Title: 8,9-DiHETrE

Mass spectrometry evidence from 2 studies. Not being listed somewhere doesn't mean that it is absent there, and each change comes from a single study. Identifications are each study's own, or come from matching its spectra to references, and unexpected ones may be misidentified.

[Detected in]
HD11 cells (Gallus gallus) — 1 study
bronchoalveolar lavage fluid (Mus musculus) — 1 study
bronchoalveolar lavage fluid (Mus musculus with Influenza A virus) — 1 study

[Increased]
bronchoalveolar lavage fluid of C57BL/6 mice | influenza PR8 infection (6 days) vs mock (PBS, 19 days) | 11-fold (n=4)
bronchoalveolar lavage fluid of C57BL/6 mice | influenza PR8 infection (9 days) vs mock (PBS, 19 days) | 15-fold (n=4)
bronchoalveolar lavage fluid of C57BL/6 mice | influenza PR8 infection (day 3) vs PBS mock | 1.8-fold (n=5)
bronchoalveolar lavage fluid of C57BL/6 mice | influenza PR8 infection (day 6) vs PBS mock | 4.4-fold (n=5)
bronchoalveolar lavage fluid of C57BL/6 mice | influenza PR8 infection (day 9) vs PBS mock | 11-fold (n=5)
bronchoalveolar lavage fluid of C57BL/6 mice | influenza PR8 infection (day 11) vs PBS mock (day 11) | 3.3-fold (n=5)
bronchoalveolar lavage fluid of C57BL/6 mice | influenza X31 day 5 vs mock (PBS, day 13) | 2.4-fold (n=4)
bronchoalveolar lavage fluid of C57BL/6 mice | influenza PR8 day 6 vs mock (PBS, day 13) | 2.9-fold (n=4)
bronchoalveolar lavage fluid of C57BL/6 mice | influenza PR8 day 9 vs mock (PBS, day 13) | 2.5-fold (n=4)
chicken HD11 macrophage cells | L. reuteri LR21 treatment vs none, both with LPS | 5-fold (n=5)